GC-MS metabolites in feces of pregnant mice on a normal diet

Feces were collected from pregnant mice fed a normal diet without treatment, serving as the control group in a study of how maternal folate deficiency affects the gut microbiota and neural tube development in the fetus. In that study, neural tube defects were induced by a low-folate diet combined with methotrexate, a drug that blocks folate metabolism. Small polar metabolites, sugars, organic acids and fatty acids were measured by gas chromatography-mass spectrometry after derivatization.

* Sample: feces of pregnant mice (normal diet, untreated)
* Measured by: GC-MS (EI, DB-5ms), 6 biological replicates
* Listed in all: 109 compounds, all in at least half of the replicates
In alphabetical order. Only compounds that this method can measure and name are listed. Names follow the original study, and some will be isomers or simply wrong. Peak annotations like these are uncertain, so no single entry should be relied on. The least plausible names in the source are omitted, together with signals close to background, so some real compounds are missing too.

* 1,5-Anhydroglucitol
* 11-Eicosenoic acid
* 2-Hydroxyglutaric acid
* 2-Oxobutanoic acid
* 2-Oxoglutaric acid
* 3,4-Dihydroxybutyric acid
* 3-(3-Hydroxyphenyl)propanoic acid
* 3-Aminoisobutyric acid
* 3-Hydroxybutyric acid
* 4-Hydroxyphenylacetic acid
* 5'-Methylthioadenosine
* 5-Aminopentanoic acid
* 5-Hydroxyindoleacetic acid
* Adenosine
* Alanine
* Allantoic acid
* alpha-Tocopherol
* Arabinose
* Arachidonic acid
* Asparagine
* Aspartic acid
* Behenic acid
* beta-Alanine
* Capric acid
* Caprylic acid
* Chenodeoxycholic acid
* Cholesterol
* Cholic acid
* Citric acid
* Creatinine
* Cysteine
* Cystine
* Cytosine
* Daidzein
* Deoxycholic acid
* Desaminotyrosine
* Docosahexaenoic acid
* Erythronic acid
* Ethanolamine
* FA 18:3
* Fructose
* Fucose
* Fumaric acid
* GABA
* Galactaric acid
* Galacturonic acid
* gamma-Tocopherol
* Gluconic acid
* Glucose
* Glucose 6-phosphate
* Glutamic acid
* Glutamine
* Glutaric acid
* Gly-Gly
* Gly-Tyr
* Glyceric acid
* Glycerol
* Glycerol 2-phosphate
* Glycerol 3-phosphate
* Glycine
* Glycolic acid
* Guanosine
* Heptadecanoic acid
* Hydrocinnamic acid
* Hydroxyproline
* Hypoxanthine
* Inosine
* Isoleucine
* Ketoleucine
* Lactic acid
* Lathosterol
* Lauric acid
* Lignoceric acid
* Linoleic acid
* Lithocholic acid
* Lysine
* Malic acid
* Mannose
* Methionine
* MG 16:0
* MG 18:1
* MG 18:2
* Monostearin
* Myristic acid
* N-Acetylgalactosamine
* N-Acetylglucosamine
* Nicotinamide
* Oleic acid
* Ornithine
* Palmitic acid
* Pantothenic acid
* Phenylacetic acid
* Phenylalanine
* Pipecolic acid
* Proline
* Pyroglutamic acid
* Pyruvic acid
* Ribose
* Serine
* Stearic acid
* Succinic acid
* Taurine
* Threonine
* Thymine
* Tryptophan
* Uracil
* Urea
* Uridine
* Xanthine

The list mixes host- and diet-derived compounds with products of gut bacteria, such as the secondary bile acids deoxycholic and lithocholic acid and desaminotyrosine. Daidzein is a soy isoflavone that most likely comes from plant-based chow.